## PC 16:0_17:1

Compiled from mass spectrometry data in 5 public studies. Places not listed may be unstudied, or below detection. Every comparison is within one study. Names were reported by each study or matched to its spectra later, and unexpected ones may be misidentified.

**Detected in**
* blood serum (Capra hircus)	1 study
* breast cancer xenograft (Homo sapiens with Mus musculus)	1 study
* breast cancer xenograft (Homo sapiens with Mus musculus with Gallus gallus)	1 study
* brain (Mus musculus)	1 study

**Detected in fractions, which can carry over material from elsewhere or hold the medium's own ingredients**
* flight muscle, mitochondria (Drosophila melanogaster)	1 study
* brain, synaptic vesicles (Mus musculus)	1 study

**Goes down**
* chick CAM engraftment vs ex vivo slice culture, day 9 [human primary triple-negative breast cancer patient-derived xenograft tumour tissue]: 1.8-fold (n=3)